Title: Gallocatechin

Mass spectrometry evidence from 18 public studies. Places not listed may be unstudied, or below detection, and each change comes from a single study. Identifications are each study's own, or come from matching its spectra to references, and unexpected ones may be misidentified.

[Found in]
• leaf (Ginkgo biloba) — 2 studies
• wine (Vitis vinifera) — 2 studies
• bark (Acacia mearnsii) — 1 study
• leaf (Camellia lanceoleosa) — 1 study
• flower (Camellia lanceoleosa) — 1 study
• leaf (Camellia sinensis) — 1 study
• needle (Cryptomeria fortunei) — 1 study
• root (Gossypium hirsutum) — 1 study
• flower (Kalanchoe fedtschenkoi) — 1 study
• root tip (Kalanchoe fedtschenkoi) — 1 study
• leaf (Kandelia obovata) — 1 study
• callus (Rhododendron bailiense) — 1 study
• seed (Vicia faba) — 1 study
• grape juice (Vitis labrusca) — 1 study
• cane (Vitis vinifera) — 1 study
• leaf (Vitis vinifera) — 1 study
• berry (Vitis vinifera) — 1 study

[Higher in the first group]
• browning-resistant Yanshanzaofeng vs browning-susceptible Yanlong, after 6 months at 2 °C [kernels of Chinese chestnut (Castanea mollissima) nuts stored at 2 °C]: 3.9-fold (n=3)

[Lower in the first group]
• light (14 h light/10 h dark, 40 days) vs continuous darkness [seedling-derived callus of Rhododendron bailiense]: 15-fold (n=6)
• esca scorched vs chlorotic leaves [leaves of field-grown Vitis vinifera 'Malvasia Fina' vines]: 1.6-fold (n=6)
• 45 vs 30 days after anthesis, grain cultivar QiDou No.2 [developing seeds of Vicia faba]: 890-fold (n=6)
• 45 vs 30 days after anthesis, vegetable cultivar TongCanXian No.7 [developing seeds of Vicia faba]: 840-fold (n=6)

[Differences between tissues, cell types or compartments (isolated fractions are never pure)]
• flower vs leaf [Camellia lanceoleosa]: 2.9-fold lower (n=3)
• root vs leaf [Camellia lanceoleosa]: 1500-fold lower (n=3)
• root tip vs mature leaf [Kalanchoe fedtschenkoi]: 520-fold higher (n=3)
• stem vs leaf [Camellia lanceoleosa]: 30-fold lower (n=3)
• stem vs mature leaf [Kalanchoe fedtschenkoi]: 23-fold higher (n=3)